== Metabolites released into spent medium by phosphate-limited Prochlorococcus MIT9301 ==

The high-light-adapted Prochlorococcus strain MIT9301 was grown axenically at 50 µmol photons/m2/s in semi-continuous culture with limiting phosphate (2.28 µM). Spent medium collected over several days from each culture was combined, filtered away from cells, and dissolved metabolites were concentrated on solid-phase extraction resin. A targeted panel was then quantified by LC-MS/MS in positive ion mode, corrected for extraction efficiency and expressed per cell.

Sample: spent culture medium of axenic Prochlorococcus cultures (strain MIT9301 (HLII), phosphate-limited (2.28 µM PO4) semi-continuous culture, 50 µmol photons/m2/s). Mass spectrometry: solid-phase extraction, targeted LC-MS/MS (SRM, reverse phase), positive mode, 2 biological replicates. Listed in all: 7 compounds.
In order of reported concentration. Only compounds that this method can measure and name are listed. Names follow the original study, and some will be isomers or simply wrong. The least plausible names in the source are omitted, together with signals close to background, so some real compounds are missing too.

Dethiobiotin
Adenine
5'-Methylthioadenosine
Guanine
Guanosine
Phenylalanine
S-(1,2-Dicarboxyethyl)glutathione

Dethiobiotin, a biotin precursor, leads the released compounds, followed by adenine, 5'-methylthioadenosine, guanine and guanosine. The culture medium is based on natural seawater, which carries its own background of dissolved organic matter. Solid-phase extraction recovers compounds unevenly, so the ranking partly reflects how well each one is captured.